== Colon tissue metabolites in abdominally irradiated mice given blueberry anthocyanins versus irradiation alone (negative-mode LC-MS) ==

Male C57BL/6J mice received a single 14 Gy X-ray dose to the abdomen, which damages the intestinal lining much as pelvic and abdominal radiotherapy does in patients. One group was gavaged daily with blueberry anthocyanins, plant pigments with antioxidant and anti-inflammatory activity that are largely broken down by gut bacteria, from two weeks before until 3.5 days after irradiation. The other irradiated group received saline. Colon tissue was collected 3.5 days after irradiation and profiled by untargeted reverse-phase LC-MS in negative ion mode.

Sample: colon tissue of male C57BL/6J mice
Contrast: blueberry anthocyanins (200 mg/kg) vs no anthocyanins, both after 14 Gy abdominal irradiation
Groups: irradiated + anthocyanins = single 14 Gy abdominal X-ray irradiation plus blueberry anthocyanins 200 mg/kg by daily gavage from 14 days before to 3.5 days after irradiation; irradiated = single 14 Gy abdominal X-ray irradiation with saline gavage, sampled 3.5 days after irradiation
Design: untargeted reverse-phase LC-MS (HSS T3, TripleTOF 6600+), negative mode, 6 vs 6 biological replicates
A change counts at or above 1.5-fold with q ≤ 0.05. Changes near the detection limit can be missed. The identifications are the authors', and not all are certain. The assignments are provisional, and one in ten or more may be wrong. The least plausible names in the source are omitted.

Of 133 compounds compared, 1 was higher and none lower in “irradiated + anthocyanins” than in “irradiated”.

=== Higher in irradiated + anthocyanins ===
PE 18:0_18:2; 3.6-fold, 6/6 agree

A feature that rose with anthocyanin treatment is a phosphatidylethanolamine carrying stearic and linoleic acid chains, a common membrane phospholipid. Unirradiated control colon resembles the anthocyanin-treated group for this change, which suggests that treated tissue stays closer to normal rather than gaining something new. Irradiation at this dose alters the makeup of the mucosa, so differences in tissue lipids may partly reflect how much epithelium has survived.